TG 16:1_18:1_18:3

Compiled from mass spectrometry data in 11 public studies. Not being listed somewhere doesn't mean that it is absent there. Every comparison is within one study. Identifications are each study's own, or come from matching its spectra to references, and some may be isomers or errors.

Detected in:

* liver (Mus musculus)	2 studies
* wing (Bombyx mori)	1 study
* BmN cells (Bombyx mori)	1 study
* skin wound (Mus musculus)	1 study
* blood plasma (Mus musculus)	1 study
* skin (Mus musculus)	1 study
* colon (Mus musculus)	1 study
* backfat (Sus scrofa)	1 study
* liver (Sus scrofa)	1 study

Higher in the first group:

* high-MUFA diet vs low-fat diet, both under cold exposure with calorie restriction, in interscapular brown adipose tissue of mice: 2.9-fold (n=5)